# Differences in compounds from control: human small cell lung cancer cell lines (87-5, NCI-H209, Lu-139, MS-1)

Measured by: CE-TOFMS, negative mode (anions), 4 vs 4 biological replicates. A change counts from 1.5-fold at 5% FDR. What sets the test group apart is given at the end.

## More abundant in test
* Fructose 1,6-bisphosphate  58x, 4/4 agree
* Glucose 1-phosphate  45x, 4/4 agree
* Dihydroxyacetone phosphate  36x, 3/3 agree
* N-Acetylglucosamine 6-phosphate  6.4x, 2/2 agree
* IMP  6.1x, 4/4 agree
* Ribulose 5-phosphate  3.9x, 4/4 agree
* GMP  2.7x, 4/4 agree
* Ribose 5-phosphate  2.6x, 4/4 agree
* Malic acid  1.6x, 4/4 agree

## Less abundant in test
* UTP  13x, 4/4 agree
* CTP  11x, 4/4 agree
* ATP  9x, 4/4 agree
* NADPH  5.4x, 4/4 agree
* CDP  3.4x, 4/4 agree
* GTP  3.3x, 4/4 agree
* Coenzyme A  2.8x, 4/4 agree
* UDP-glucuronic acid  2.5x, 4/4 agree
* Pyroglutamic acid  2.2x, 4/4 agree
* UMP  2.1x, 4/4 agree

The comparison: NAMPT inhibitor FK866 (48 h) vs untreated. Four human small cell lung cancer lines (87-5, NCI-H209, Lu-139 and MS-1) were treated for 48 hours with 20 nM FK866 or left untreated, then profiled by capillary electrophoresis-mass spectrometry in negative-ion mode. FK866 inhibits NAMPT, the enzyme that converts nicotinamide to NMN in the salvage route to NAD. Small cell lung cancer cells tend to lack the tryptophan-to-NAD de novo pathway, and standard culture medium supplies no nicotinic acid riboside, so they depend heavily on this salvage step.

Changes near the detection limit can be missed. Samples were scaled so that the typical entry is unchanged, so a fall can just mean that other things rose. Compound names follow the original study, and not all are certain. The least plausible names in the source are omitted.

Fructose 1,6-bisphosphate, dihydroxyacetone phosphate and other sugar phosphates upstream of the NAD-dependent GAPDH step accumulate strongly with FK866, while ATP, GTP, UTP and CTP fall, consistent with glycolysis stalling for lack of NAD and an ensuing energy deficit. IMP rises, in line with a block at NAD-dependent IMPDH. After 48 hours treated cells are energy-depleted and may be losing viability, so part of the change may reflect declining cell health rather than direct pathway effects.